3-Hydroxyisonicotinic acid

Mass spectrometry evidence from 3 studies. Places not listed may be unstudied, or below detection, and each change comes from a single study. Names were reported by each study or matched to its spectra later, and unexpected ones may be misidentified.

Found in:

• feces (Homo sapiens) [2 studies]
• urine (Homo sapiens) [1 study]

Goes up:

• urine (spot and 24-h) of adults in an inpatient feeding trial; ultra-processed diet vs unprocessed diet (2 weeks each, crossover): 2.4x (n=20)